Title: Glycochenodeoxycholic acid 3-glucuronide

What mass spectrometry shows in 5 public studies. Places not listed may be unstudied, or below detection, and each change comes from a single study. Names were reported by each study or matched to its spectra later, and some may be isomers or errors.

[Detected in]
  blood serum (Homo sapiens)  3 studies
  umbilical cord blood (Homo sapiens)  1 study
  blood plasma (Homo sapiens)  1 study